Positive-mode lipid profile of liver from sham-operated, vehicle-treated female mice

Livers from female mice that underwent sham surgery and received vehicle were analysed by untargeted lipidomics. They serve as intact controls in a study of gonadectomy with sex-hormone replacement. Lipids were extracted with MTBE, separated by C18 reversed-phase chromatography, and detected in positive ion mode, which favours phosphatidylcholines, glycerolipids and cholesteryl esters.

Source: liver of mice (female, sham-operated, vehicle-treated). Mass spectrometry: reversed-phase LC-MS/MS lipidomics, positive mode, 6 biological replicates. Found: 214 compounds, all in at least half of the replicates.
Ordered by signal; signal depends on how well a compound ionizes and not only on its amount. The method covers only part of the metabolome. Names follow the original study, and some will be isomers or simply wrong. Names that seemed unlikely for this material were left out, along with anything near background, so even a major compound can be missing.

PC 16:0_18:2; PC 16:0_20:4; PC 16:0_18:1; PC 18:0_18:2; PC 16:0_22:6; TG 16:0_18:1_18:2; TG 16:1_18:1_18:2; PC 18:0_22:6; TG 16:0_18:1_20:3; PC 18:1_20:4; PE 18:0_20:4; TG 16:0_18:2_20:3; TG 18:0_18:1_18:2; TG 16:0_16:1_18:2; PC 18:1_22:6; PC 16:0_16:0; PC 18:0_18:1; PE 38:6; PE 16:0_20:4; TG 16:0_18:1_20:1; PC 16:0_16:1; TG 16:0_16:0_18:1; TG 16:0_18:0_18:1; PC 16:1_18:2; SM 18:1;O2/16:0; TG 16:1_18:2_18:2; TG 16:0_18:1_22:6.
TG 16:0_18:1_22:5; SM 18:1;O2/24:0; SM 18:1;O2/22:0; TG 16:0_18:1_22:4; PC 18:1_20:3; PE 18:1_22:6; PE 16:0_18:2; TG 18:1_18:2_22:6; TG 16:0_16:0_16:1; SM 18:1;O2/23:0; PC 16:1_20:4; PE 18:0_18:2; PE 40:6; TG 16:1_16:1_18:2; TG 18:1_18:2_20:1; PC 18:0_22:5; PE 18:1_18:2; PC 17:0_18:2; TG 14:0_16:0_18:2; TG 18:0_18:2_22:6; PC 16:0_18:0; DG 16:0_18:2; PC 16:1_22:6; TG 18:2_18:2_20:4; DG 18:1_18:2; Cer 18:1;O2/24:1; TG 18:1_18:2_22:4.
PE 38:5; PC 18:0_20:3; DG 18:0_20:4; PC 18:0_20:2; PE P-16:0_20:4; DG 16:0_22:6; PC 18:0_22:4; CL 36:3_36:4; TG 16:0_16:0_18:0; DG 16:0_18:1; SM 18:1;O2/18:0; TG 18:2_18:2_22:6; DG 16:0_20:4; TG 14:0_16:1_18:2; PC 15:0_18:2; TG 16:0_16:0_16:0; DG 18:1_18:1; TG 18:0_18:1_20:1; SM 18:1;O2/20:0; PC O-16:0_20:4; TG 18:0_18:1_22:4; PC 14:0_20:4; PE 18:0_20:3; PE 16:0_18:1; PI 36:4; PE P-18:0_20:4; PC 17:0_20:4.
PC 17:0_22:6; CE 18:1; PC 15:0_20:4; TG 16:1_18:2_22:6; PC O-16:0_16:0; TG 14:0_16:0_16:1; PC 14:0_16:0; Cer 18:1;O2/22:0; PE 18:0_22:5; PC 15:0_22:6; TG 16:0_18:0_18:0; PC 14:0_22:6; TG 14:0_16:0_16:0; PE P-16:0_22:6; CL 36:2_36:4; PE 18:0_22:4; TG 18:1_20:4_22:6; PE 18:0_18:1; LPC 18:1; HexCer 18:1;O2/24:0; LPC 18:2; PI 38:3; DG 18:1_22:6; TG 16:0_22:6_22:6; PC O-18:0_20:4; SM 34:0;O2; PE P-18:0_22:6.
HexCer 18:1;O2/24:1; DG 16:1_18:2; CE 20:4; CAR 4:0; HexCer 18:1;O2/22:0; PC 18:0_18:0; Cer 18:1;O2/16:0; LPC 22:6; CE 18:2; DG 18:0_22:6; PC O-16:0_18:2; HexCer 18:1;O2/16:0; CAR 18:1; TG 18:2_22:5_22:6; PI 36:2; CAR 6:0; TG 18:2_18:3_22:6; CE 22:6; SM 42:0;O2; PC O-18:0_22:6; PC O-16:0_22:6; SM 40:0;O2; PI 34:2; PI 40:6; LPE 18:0; CAR 16:0; LPC 20:4.
TG 18:2_22:6_22:6; HexCer 18:1;O2/23:0; Cer 18:1;O2/18:0; CAR 8:0; LPE 16:0; PI 36:3; DG 16:0_16:1; TG 18:0_20:4_22:6; PE P-16:0_18:1; CAR 18:0; TG 18:1_22:5_22:6; Cer 18:1;O2/20:0; BMP 22:6_22:6; DG 18:0_18:1; BMP 18:1_22:6; BMP 18:2_22:6; PE P-18:0_18:2; DG 18:2_22:6; CAR 18:2; PI 38:5; CL 36:2_36:3; HexCer 18:1;O2/20:0; VAE 16:0; PE P-16:0_18:2; BMP 18:1_18:2; ST 27:1;O; LPE 20:4.
PI 38:4; LPC 16:1; PI 38:6; LPC 20:0; Cer 18:0;O2/24:0; CAR 5:0; HexCer 18:1;O2/18:0; CAR 10:0; CE 16:0; CAR 16:1; PE P-18:0_18:1; LPE 22:6; LPC 20:1; DG 16:0_16:0; CAR 14:0; Cer 18:1;O2/24:0; LPC 22:0; LPC 20:3; BMP 18:1_20:4; BMP 20:4_22:6; Cer 18:0;O2/16:0; BMP 18:2_18:2; SPB 18:0;O2; LPC 15:0; Cer 18:1;O2/23:0; LPC 20:2; LPC O-16:0.
LPC 17:0; PI 36:1; TG 20:4_22:6_22:6; CE 18:0; CAR 12:0; LPC 18:3; LPC O-18:0; LPC 14:0; DG 16:0_18:0; LPE O-18:1; LPC 22:5; LPC 20:5; CAR 14:1; LPE 18:2; Hex2Cer 18:1;O2/24:1; LPC O-18:1; LPE 22:4; LPE 18:1; LPE 16:1; Hex2Cer 18:1;O2/24:0; BMP 16:1_18:1; Cer 18:0;O2/22:0; LPE 22:5; LPC 22:4; TG 22:5_22:6_22:6.

Phosphatidylcholines carrying palmitate with linoleate, arachidonate or docosahexaenoate head the list. The triacylglycerols, led by TG 16:0_18:1_18:2, carry the mixed palmitate, oleate and linoleate chains of stored hepatic fat. Retinyl palmitate is also detected, consistent with the liver's role in storing vitamin A.